Title: Metabolites in rumen fluid sampled by stomach tube from live beef cattle

Rumen fluid was collected from live beef cattle through a stomach tube at several points during a feeding trial: before a planned adaptation to the methane-reducing red seaweed Asparagopsis taxiformis, before and after performance testing, and after methane measurement in respiration chambers. Seaweed feeding was stopped early in the animals that received it because of adverse effects, and all animals were then kept on a barley, silage and maize-grains basal diet. Samples from all animals and time points are combined here, and metabolites were profiled by untargeted reverse-phase LC-MS/MS.

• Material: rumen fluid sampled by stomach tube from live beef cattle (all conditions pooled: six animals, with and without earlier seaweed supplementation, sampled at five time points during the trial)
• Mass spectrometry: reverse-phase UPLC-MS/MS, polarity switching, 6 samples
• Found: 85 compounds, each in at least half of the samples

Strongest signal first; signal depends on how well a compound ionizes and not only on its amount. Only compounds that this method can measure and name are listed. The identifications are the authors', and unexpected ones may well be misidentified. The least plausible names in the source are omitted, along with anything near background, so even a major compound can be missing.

• Choline
• Hypoxanthine
• Creatinine
• Azelaic acid
• Proline
• Tyrosine
• 5-Aminopentanoic acid
• Betaine
• Nicotinic acid
• Inosine
• Phenylalanine
• Xanthine
• Pyridoxal
• Cytidine
• Histamine
• Creatine
• Carnitine
• Pipecolic acid
• Indole-3-propionic acid
• Leucine
• Arginine
• Isoleucine
• Phenol
• Uracil
• Hexose
• CAR 2:0
• Disaccharide
• 3-Aminoisobutanoic acid or 2-Aminobutyric acid or 4-Aminobutyric acid
• Cytosine
• Methionine
• Pantothenic acid
• Succinic acid
• Indole-3-acetic acid
• Lactic acid
• Adenine
• Phenyllactic acid
• Pyroglutamic acid
• Deoxyinosine
• Glucosamine or Galactosamine
• Uridine
• 3-Hydroxybenzoic acid or Salicylic acid
• 2-Hydroxyisocaproic acid
• Leu-Pro
• N-Acetylmuramic acid
• Thiamine
• Thymidine
• Deoxycytidine
• CAR 3:0
• Guanosine
• 3-Methyl-2-oxovaleric acid
• Lysine
• Tryptophan
• Dimethylglycine
• Histidine
• Deoxyuridine
• Pentose
• 2-Hydroxybutyric acid or 3-Hydroxybutyric acid
• Citrulline
• Pro-Leu
• Indolelactic acid
• 4-Hydroxycinnamic acid
• Ala-Tyr
• Enterolactone
• Putrescine
• Galactonic acid or Gluconic acid
• 3-Ureidopropionic acid
• Aspartic acid
• Val-Phe
• Thymine
• Xanthosine
• Glyceric acid
• Glutamine
• Caffeic acid
• Hippuric acid
• UMP
• Dihydrothymine
• Malic acid
• Quinic acid
• N-Acetylglucosamine or N-Acetylmannosamine
• Threonine
• Allantoin
• Gly-Leu
• Daidzein
• Serine
• Biotin

Alongside nucleobases and amino acids, products of microbial amino acid fermentation such as 5-aminopentanoic acid, pipecolic acid, phenyllactic acid and indole-3-propionic acid are detected. Plant-derived phenolics and their microbial products, including caffeic acid, quinic acid, daidzein and enterolactone, likely reflect the plant-based diet. Tube sampling can carry saliva into the sample.